Phosphatidylcholines, lysophosphatidylcholines and acylcarnitines in plasma of macaques during Plasmodium knowlesi infection

Venous plasma was collected from a cohort of macaques, mostly long-tailed macaques (Macaca fascicularis), inoculated intravenously with Plasmodium knowlesi sporozoites. Samples span several time points and necropsy, covering a first inoculation that failed to produce blood-stage parasites and a second, successful one. P. knowlesi is a monkey malaria parasite that can also infect humans. Lipids and acylcarnitines were quantified against standards with a targeted flow-injection tandem mass spectrometry kit, which reports lipids by total carbon and double-bond number, not by individual fatty acids.

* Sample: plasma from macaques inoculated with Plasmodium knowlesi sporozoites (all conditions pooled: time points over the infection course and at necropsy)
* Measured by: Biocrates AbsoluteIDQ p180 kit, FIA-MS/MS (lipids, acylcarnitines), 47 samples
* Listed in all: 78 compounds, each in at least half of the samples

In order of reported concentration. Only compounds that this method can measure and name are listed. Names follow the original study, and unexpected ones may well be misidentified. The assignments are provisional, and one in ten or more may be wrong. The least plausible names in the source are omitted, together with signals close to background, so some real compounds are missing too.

PC 34:2; PC 36:2; PC 34:1; PC 36:3; PC 38:6; PC 36:4; PC 38:4; LPC 16:0; Carnitine; PC 40:6; PC 38:3; PC 38:5; PC 36:1; LPC 18:2; PC O-36:2; PC 32:0; LPC 18:1; CAR 2:0; PC 40:5; PC 34:3; PC O-38:5; PC O-38:4; PC 36:5; PC O-36:4; PC 32:1; PC O-34:2; PC O-34:1; PC O-38:6; PC O-40:6.
PC O-36:5; PC O-36:3; PC O-36:1; PC 40:4; LPC 20:4; PC 38:0; PC O-40:5; PC O-38:2; PC O-38:3; PC 36:0; PC O-34:3; PC O-32:1; PC 32:2; PC O-38:0; PC 30:0; LPC 16:1; LPC 17:0; PC O-40:4; LPC 20:3; PC O-42:5; PC O-34:0; PC 38:1; PC O-40:1; CAR 3:0; PC O-38:1; PC 42:5; PC O-40:3; PC O-32:2; PC O-42:1.
PC 42:6; PC O-40:2; PC O-42:3; PC 34:4; PC 36:6; PC 40:3; PC O-36:0; PC 40:2; PC O-42:2; PC 30:2; PC 42:2; PC O-42:4; PC 42:1; PC 32:3; CAR 5:0; PC 42:4; CAR 3:0;O2 or CAR 4:0;O; CAR 16:0; CAR 18:2; CAR 14:1.

Diacyl phosphatidylcholines with 34 or 36 carbons and two double bonds (PC 34:2, PC 36:2) lead the list, and LPC 16:0 is the most abundant lysophosphatidylcholine. Free carnitine and acetylcarnitine (CAR 2:0) far exceed the longer acylcarnitines, several of which rank near the bottom. Because time points from before infection, after the failed inoculation and during the infection are pooled, the ranking describes plasma across the whole course and not any one disease stage.